**TG 12:0_14:0_14:1**

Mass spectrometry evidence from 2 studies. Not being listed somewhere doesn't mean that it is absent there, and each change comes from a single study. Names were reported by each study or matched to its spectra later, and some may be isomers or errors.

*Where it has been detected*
• whole adult (Drosophila melanogaster); 1 study
• milk (Mus musculus); 1 study

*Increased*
• maternal MASLD with impaired litters vs control dams, in early milk (lactation days 1-3 composite) of mouse dams: 2.7x (n=17)
• maternal MASLD with resilient litters vs control dams, in early milk (lactation days 1-3 composite) of mouse dams: 2.3x (n=18)